## PC O-18:0_0:0

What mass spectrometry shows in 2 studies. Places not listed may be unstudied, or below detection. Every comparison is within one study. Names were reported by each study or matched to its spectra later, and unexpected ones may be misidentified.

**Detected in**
- blood plasma (Gallus gallus)	1 study
- blood plasma (Gallus gallus with Mycoplasma synoviae)	1 study
- blood serum (Homo sapiens)	1 study